**Metabolites detected in mouse blood plasma after surgery with or without intestinal ischemia-reperfusion (positive-ion LC-MS)**

Mice underwent surgery alone, surgery together with intestinal ischemia-reperfusion injury, or surgery with ischemia-reperfusion followed by fecal microbiota transplantation, as a model of postoperative delirium linked to gut barrier damage and dysbiosis. Their blood plasma was profiled by untargeted reverse-phase liquid chromatography–mass spectrometry in positive ion mode, and the names below are those reported across all groups. The study's hypothesis involves the tryptophan–kynurenine pathway, in which the enzyme IDO1 converts tryptophan to kynurenine.

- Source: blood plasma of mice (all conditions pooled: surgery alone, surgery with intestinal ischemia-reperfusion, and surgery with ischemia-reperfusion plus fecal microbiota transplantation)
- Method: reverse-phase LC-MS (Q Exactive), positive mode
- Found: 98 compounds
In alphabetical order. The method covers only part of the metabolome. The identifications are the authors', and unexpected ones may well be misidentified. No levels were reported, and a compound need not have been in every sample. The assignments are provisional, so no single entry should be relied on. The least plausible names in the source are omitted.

1-Methyladenosine; 1-Methylnicotinamide; 12,13-DiHOME; 2-Piperidone; Adenosine; AMP; Arginine; Aspartic acid; Biliverdin; CAR 10:0; CAR 10:1; CAR 12:0; CAR 14:0; CAR 16:0; CAR 16:1; CAR 18:1; CAR 18:2; CAR 2:0; CAR 3:0; CAR 4:0; CAR 5:0; CAR 6:0; Cholic acid; Corticosterone; Creatine.
Creatinine; Cytidine; Dimethylglycine; gamma-Glu-Phe; Glu-Leu; Glutamine; Glycerophosphocholine; Guanosine; HexCer 34:1;O2; Hippuric acid; Histidine; Ile-Pro; Indole-3-carboxaldehyde; Kynurenic acid; Kynurenine; Leucine; LPC 14:0; LPC 16:0; LPC 16:1; LPC 17:1; LPC 18:1; LPC 18:3; LPC 20:0; LPC 20:1; LPC 20:3.
LPC 20:4; LPC 20:5; LPC 22:4; LPC 22:5; LPC 22:6; LPC O-16:0; LPC O-18:0; LPC P-16:0; LPC P-18:1; LPE 16:1; LPE 20:4; LPE 22:6; Methionine; Methionine sulfoxide; N1-Acetylspermidine; Ornithine; Pantothenic acid; PC 14:0_18:0; PC 16:0_20:5; PC 16:1_18:1; PC 16:1_22:5; PC 17:0_18:2; PC 17:1_18:1; PC 18:0_18:2; PC 18:0_18:3.
PC 18:0_20:3; PC 18:0_22:5; PC 18:1_18:1; PC 18:1_22:6; PC O-18:1/20:4; Phe-Pro; PI 18:0_20:4; PI 38:5; PI 38:6; PI 40:6; Pro-Leu; Serotonin; SM 18:1;O2/16:0; SM 18:1;O2/24:1; Spermidine; Taurine; Taurodeoxycholic acid; Taurohyocholic acid; TG 16:0_18:2_18:2; Tiglylcarnitine; Tryptophan; Tyrosine; Valine.

Tryptophan, kynurenine and kynurenic acid were all detected, together with serotonin and indole-3-carboxaldehyde, which come from other branches of tryptophan metabolism. A broad series of acylcarnitines from acetylcarnitine to long-chain species appears alongside many lysophosphatidylcholines and phosphatidylcholines. Hippuric acid and taurine-conjugated bile acids reflect gut microbial and hepatic metabolism.